CE 16:1

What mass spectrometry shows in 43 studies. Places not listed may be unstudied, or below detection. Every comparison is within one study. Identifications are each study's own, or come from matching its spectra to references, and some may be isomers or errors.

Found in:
* blood plasma (Homo sapiens): 8 studies
* blood serum (Homo sapiens): 5 studies
* liver (Mus musculus): 3 studies
* blood plasma (Gadus morhua): 1 study
* blood (Homo sapiens): 1 study
* Huh7 cells (Homo sapiens): 1 study
* skeletal muscle (Homo sapiens): 1 study
* heart left ventricle (Homo sapiens): 1 study
* colorectal tumor (Homo sapiens): 1 study
* LIM1215 cells (Homo sapiens): 1 study
* HEC-1-B cells (Homo sapiens): 1 study
* N/TERT-1 cells (Homo sapiens): 1 study
* HepG2 cells (Homo sapiens): 1 study
* OVCAR-8 cells (Homo sapiens): 1 study
* cerebral cortex (Homo sapiens): 1 study
* EO771 cells (Mus musculus): 1 study
* gastrocnemius muscle (Mus musculus): 1 study
* bone marrow-derived osteoclasts (Mus musculus): 1 study
* spleen B cells (Mus musculus): 1 study
* skin (Mus musculus): 1 study
* hepatocytes (Mus musculus): 1 study
* heart (Mus musculus): 1 study
* milk (Mus musculus): 1 study
* inner ear (Mus musculus): 1 study
* brown adipose tissue (Mus musculus): 1 study
* kidney (Mus musculus): 1 study
* retina (Mus musculus): 1 study
* liver (Rattus norvegicus): 1 study
* liver (Sus scrofa): 1 study
* blubber (Tursiops truncatus): 1 study

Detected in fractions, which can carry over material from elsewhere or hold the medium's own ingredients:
* Huh7 cells, Golgi apparatus (Homo sapiens): 1 study

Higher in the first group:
* EDTA blood plasma of adults; 6-month convalescence vs acute COVID-19: 1.6x (n=117)
* osteoclasts differentiated with RANKL from mouse bone marrow-derived macrophages; Darapladib vs no inhibitor, both during 5 days of RANKL-induced osteoclast differentiation: 2.2x (n=5)
* human HepG2 hepatoma cells; palmitate (0.25 mM, 24 h) vs untreated: 2.8x (n=3)
* kidneys of male C57BL/6J mice; aged (12 months) vs young (8 weeks), both after ischemia-reperfusion injury: 2.4x (n=3)
* liver of male ICR mice; high-fat diet vs control diet: 8x (n=6)
* human OVCAR-8 ovarian carcinoma cells; MBOAT7 sgRNA vs non-targeting sgRNA, both with MMD overexpression: 1.5x (n=3)

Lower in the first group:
* kidneys of 8-month-old female C57BL/6J mice; avasimibe vs none, both on a high-fat diet: 2.4x (n=3)
* liver of high-fat-diet-fed Sprague Dawley rats; OPC-163493 2 mg/kg/day (2 weeks) vs vehicle, both on a high-fat diet: 1.6x (n=18)
* liver of male ICR mice; L. paracasei IMAUJBC1 vs saline, both on a high-fat diet: 4.2x (n=6)